== Polar metabolite levels in wild-type and AMOTL2 knockout human pluripotent stem cells and definitive endoderm ==

AMOTL2 (angiomotin-like 2) is a scaffold protein at the cell cortex that links junctions to the actin cytoskeleton and restrains YAP signalling. Wild-type and AMOTL2 knockout human pluripotent stem cells were profiled in the undifferentiated state and after differentiation into definitive endoderm, using HILIC LC-MS. Losing AMOTL2 biases these cells toward ectoderm. The study finds this bias is not explained by the accompanying YAP activation or actin disruption, and links it instead to changes in glutamine and α-ketoglutarate metabolism.

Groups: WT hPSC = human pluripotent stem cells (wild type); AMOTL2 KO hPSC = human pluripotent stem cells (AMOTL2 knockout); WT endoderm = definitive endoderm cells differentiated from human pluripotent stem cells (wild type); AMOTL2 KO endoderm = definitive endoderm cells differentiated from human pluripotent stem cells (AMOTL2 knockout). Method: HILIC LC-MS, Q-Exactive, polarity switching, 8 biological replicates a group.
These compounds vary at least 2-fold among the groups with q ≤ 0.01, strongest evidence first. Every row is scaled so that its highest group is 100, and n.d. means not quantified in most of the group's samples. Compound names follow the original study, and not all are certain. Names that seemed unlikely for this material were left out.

- Phosphoethanolamine | WT hPSC = 1, AMOTL2 KO hPSC = 2, WT endoderm = 100, AMOTL2 KO endoderm = 81
- Kynurenine | WT hPSC = 100, AMOTL2 KO hPSC = 45, WT endoderm = 2, AMOTL2 KO endoderm = 3
- Imidazoleacetic acid | WT hPSC = 100, AMOTL2 KO hPSC = 56, WT endoderm = 4, AMOTL2 KO endoderm = 6
- Phosphocreatine | WT hPSC = 3, AMOTL2 KO hPSC = 2, WT endoderm = 100, AMOTL2 KO endoderm = 78
- Betaine | WT hPSC = 8, AMOTL2 KO hPSC = 7, WT endoderm = 80, AMOTL2 KO endoderm = 100
- Taurine | WT hPSC = 100, AMOTL2 KO hPSC = 53, WT endoderm = 5, AMOTL2 KO endoderm = 5
- Glutamine | WT hPSC = 21, AMOTL2 KO hPSC = 13, WT endoderm = 100, AMOTL2 KO endoderm = 94
- Tryptophan | WT hPSC = 19, AMOTL2 KO hPSC = 23, WT endoderm = 79, AMOTL2 KO endoderm = 100
- CDP-choline | WT hPSC = 25, AMOTL2 KO hPSC = 20, WT endoderm = 67, AMOTL2 KO endoderm = 100
- Creatine | WT hPSC = 28, AMOTL2 KO hPSC = 18, WT endoderm = 92, AMOTL2 KO endoderm = 100
- 4-Guanidinobutanoic acid | WT hPSC = 100, AMOTL2 KO hPSC = 67, WT endoderm = 20, AMOTL2 KO endoderm = 33
- Ophthalmic acid | WT hPSC = 21, AMOTL2 KO hPSC = 18, WT endoderm = 73, AMOTL2 KO endoderm = 100
- Pterin | WT hPSC = 18, AMOTL2 KO hPSC = 15, WT endoderm = 100, AMOTL2 KO endoderm = 96
- NAD+ | WT hPSC = 19, AMOTL2 KO hPSC = 31, WT endoderm = 83, AMOTL2 KO endoderm = 100
- Adenylosuccinic acid | WT hPSC = 100, AMOTL2 KO hPSC = 32, WT endoderm = 19, AMOTL2 KO endoderm = 21
- Valine | WT hPSC = 33, AMOTL2 KO hPSC = 24, WT endoderm = 91, AMOTL2 KO endoderm = 100
- Asparagine | WT hPSC = 47, AMOTL2 KO hPSC = 28, WT endoderm = 69, AMOTL2 KO endoderm = 100
- Tyrosine | WT hPSC = 26, AMOTL2 KO hPSC = 27, WT endoderm = 86, AMOTL2 KO endoderm = 100
- Inosine | WT hPSC = 100, AMOTL2 KO hPSC = 79, WT endoderm = 14, AMOTL2 KO endoderm = 31
- 3-Hydroxy-3-methylglutaric acid | WT hPSC = 35, AMOTL2 KO hPSC = 29, WT endoderm = 68, AMOTL2 KO endoderm = 100
- Galactitol | WT hPSC = 100, AMOTL2 KO hPSC = 40, WT endoderm = 6, AMOTL2 KO endoderm = 9
- 2-Oxoglutaric acid | WT hPSC = 16, AMOTL2 KO hPSC = 32, WT endoderm = 100, AMOTL2 KO endoderm = 84
- Guanosine | WT hPSC = 100, AMOTL2 KO hPSC = 94, WT endoderm = 15, AMOTL2 KO endoderm = 35
- Phenylalanine | WT hPSC = 34, AMOTL2 KO hPSC = 27, WT endoderm = 86, AMOTL2 KO endoderm = 100
- Methionine | WT hPSC = 45, AMOTL2 KO hPSC = 27, WT endoderm = 92, AMOTL2 KO endoderm = 100
- N-Acetylglutamic acid | WT hPSC = 100, AMOTL2 KO hPSC = 70, WT endoderm = 32, AMOTL2 KO endoderm = 43
- Adenosine | WT hPSC = 100, AMOTL2 KO hPSC = 58, WT endoderm = 11, AMOTL2 KO endoderm = 14
- Leucine | WT hPSC = 36, AMOTL2 KO hPSC = 27, WT endoderm = 82, AMOTL2 KO endoderm = 100
- myo-Inositol | WT hPSC = 42, AMOTL2 KO hPSC = 26, WT endoderm = 100, AMOTL2 KO endoderm = 98
- ADP-ribose | WT hPSC = 18, AMOTL2 KO hPSC = 72, WT endoderm = 92, AMOTL2 KO endoderm = 100
- Xanthosine 5'-monophosphate | WT hPSC = 68, AMOTL2 KO hPSC = 89, WT endoderm = 22, AMOTL2 KO endoderm = 100
- Hypoxanthine | WT hPSC = 82, AMOTL2 KO hPSC = 100, WT endoderm = 27, AMOTL2 KO endoderm = 80
- Cystathionine | WT hPSC = 100, AMOTL2 KO hPSC = 34, WT endoderm = 52, AMOTL2 KO endoderm = 32
- Hydroxyproline | WT hPSC = 33, AMOTL2 KO hPSC = 30, WT endoderm = 72, AMOTL2 KO endoderm = 100
- Lysine | WT hPSC = 48, AMOTL2 KO hPSC = 38, WT endoderm = 90, AMOTL2 KO endoderm = 100
- GABA | WT hPSC = 56, AMOTL2 KO hPSC = 100, WT endoderm = 20, AMOTL2 KO endoderm = 32
- Guanine | WT hPSC = 76, AMOTL2 KO hPSC = 100, WT endoderm = 36, AMOTL2 KO endoderm = 83
- Uridine | WT hPSC = 23, AMOTL2 KO hPSC = 12, WT endoderm = 83, AMOTL2 KO endoderm = 100
- Dihydroxyacetone phosphate | WT hPSC = 86, AMOTL2 KO hPSC = 100, WT endoderm = 29, AMOTL2 KO endoderm = 10
- UDP-glucose | WT hPSC = 100, AMOTL2 KO hPSC = 78, WT endoderm = 33, AMOTL2 KO endoderm = 41
- S-Adenosylhomocysteine | WT hPSC = 100, AMOTL2 KO hPSC = 76, WT endoderm = 42, AMOTL2 KO endoderm = 38
- N6,N6,N6-Trimethyllysine | WT hPSC = 59, AMOTL2 KO hPSC = 35, WT endoderm = 72, AMOTL2 KO endoderm = 100
- Methyl-2-oxovaleric acid | WT hPSC = 34, AMOTL2 KO hPSC = 45, WT endoderm = 86, AMOTL2 KO endoderm = 100
- Isoleucine | WT hPSC = 52, AMOTL2 KO hPSC = 39, WT endoderm = 89, AMOTL2 KO endoderm = 100
- Biotin | WT hPSC = 94, AMOTL2 KO hPSC = 100, WT endoderm = 36, AMOTL2 KO endoderm = 39
- Deoxycarnitine | WT hPSC = 37, AMOTL2 KO hPSC = 41, WT endoderm = 85, AMOTL2 KO endoderm = 100
- Pantothenic acid | WT hPSC = 100, AMOTL2 KO hPSC = 86, WT endoderm = 46, AMOTL2 KO endoderm = 54
- N-Acetylmethionine | WT hPSC = 42, AMOTL2 KO hPSC = 45, WT endoderm = 100, AMOTL2 KO endoderm = 92
- Threonine | WT hPSC = 100, AMOTL2 KO hPSC = 52, WT endoderm = 40, AMOTL2 KO endoderm = 57
- AMP | WT hPSC = 100, AMOTL2 KO hPSC = 64, WT endoderm = 40, AMOTL2 KO endoderm = 41
- Phosphoserine | WT hPSC = 56, AMOTL2 KO hPSC = 100, WT endoderm = 53, AMOTL2 KO endoderm = 33
- Glucosamine 6-phosphate | WT hPSC = 100, AMOTL2 KO hPSC = 60, WT endoderm = 42, AMOTL2 KO endoderm = 49
- IMP | WT hPSC = 61, AMOTL2 KO hPSC = 61, WT endoderm = 40, AMOTL2 KO endoderm = 100
- GDP-glucose | WT hPSC = 48, AMOTL2 KO hPSC = 49, WT endoderm = 99, AMOTL2 KO endoderm = 100
- GMP | WT hPSC = 100, AMOTL2 KO hPSC = 68, WT endoderm = 39, AMOTL2 KO endoderm = 42
- FAD | WT hPSC = 74, AMOTL2 KO hPSC = 100, WT endoderm = 44, AMOTL2 KO endoderm = 23
- UMP | WT hPSC = 100, AMOTL2 KO hPSC = 63, WT endoderm = 47, AMOTL2 KO endoderm = 41
- Xanthine | WT hPSC = 100, AMOTL2 KO hPSC = 70, WT endoderm = 42, AMOTL2 KO endoderm = 45
- NADH | WT hPSC = 90, AMOTL2 KO hPSC = 100, WT endoderm = 38, AMOTL2 KO endoderm = 42
- cAMP | WT hPSC = 65, AMOTL2 KO hPSC = 36, WT endoderm = 89, AMOTL2 KO endoderm = 100
- Cytidine | WT hPSC = 100, AMOTL2 KO hPSC = 61, WT endoderm = 34, AMOTL2 KO endoderm = 46
- Thiamine pyrophosphate | WT hPSC = 92, AMOTL2 KO hPSC = 100, WT endoderm = 51, AMOTL2 KO endoderm = 47
- NADPH | WT hPSC = 100, AMOTL2 KO hPSC = 68, WT endoderm = 50, AMOTL2 KO endoderm = 43
- Uracil | WT hPSC = 33, AMOTL2 KO hPSC = 41, WT endoderm = 39, AMOTL2 KO endoderm = 100
- Pyridoxal | WT hPSC = 82, AMOTL2 KO hPSC = 100, WT endoderm = 47, AMOTL2 KO endoderm = 75
- N-Acetylasparagine | WT hPSC = 37, AMOTL2 KO hPSC = 30, WT endoderm = 90, AMOTL2 KO endoderm = 100
- dATP | WT hPSC = 45, AMOTL2 KO hPSC = 47, WT endoderm = 100, AMOTL2 KO endoderm = 80

Differentiation stage dominates the pattern. Phosphoethanolamine, phosphocreatine and betaine peak in endoderm, while kynurenine, taurine and imidazoleacetic acid peak in stem cells. Within stem cells, GABA and 2-oxoglutaric acid are higher in the knockout. The knockout is an engineered line compared with its parent, and endoderm induction also changes the culture medium. Each group's eight profiles are repeat measurements of four biological replicates.